Title: Ethyl butyrate

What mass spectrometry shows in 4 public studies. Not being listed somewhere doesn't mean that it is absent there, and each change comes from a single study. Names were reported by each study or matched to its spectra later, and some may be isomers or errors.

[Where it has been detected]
fruit (Cucumis melo) [1 study]
cheese (Ovis aries with Penicillium roqueforti) [1 study]
wine (Vitis vinifera with Saccharomyces cerevisiae) [1 study]
cheese (microbial community with Bos taurus) [1 study]

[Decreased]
ripening day 31 vs day 7, complete community — model smear-ripened cheese made from pasteurized cow's milk with a defined yeast and bacterial community — 3.1x (n=3, technical repeats)